Arabidopsis thaliana rosette metabolites after 3 hours of high light versus control light (negative-mode LC-MS)

Arabidopsis thaliana Columbia rosettes were exposed for 3 hours to high light (1330 µmol/m²/s) or kept at control light (130 µmol/m²/s), then cut and frozen in liquid nitrogen. Water-soluble semipolar metabolites were profiled by reverse-phase UPLC-SWATH-MS/MS in negative mode. Phenylalanine is the entry point of the phenylpropanoid pathway, which makes phenolic sunscreens and flavonoids.

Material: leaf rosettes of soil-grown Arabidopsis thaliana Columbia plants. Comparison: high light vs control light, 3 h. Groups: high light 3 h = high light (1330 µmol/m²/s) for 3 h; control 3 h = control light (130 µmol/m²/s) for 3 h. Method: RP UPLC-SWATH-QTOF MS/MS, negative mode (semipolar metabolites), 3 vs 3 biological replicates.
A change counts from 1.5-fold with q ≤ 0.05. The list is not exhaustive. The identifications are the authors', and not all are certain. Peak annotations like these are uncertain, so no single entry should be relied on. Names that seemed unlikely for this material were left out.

Of 34 compounds tested, 1 was higher and none lower in “high light 3 h” than in “control 3 h”.

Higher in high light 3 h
• Phenylalanine — 8.4x, 3/3 agree, q=0.005

Phenylalanine is clearly higher after 3 hours of high light. It stays elevated at later high-light time points as well.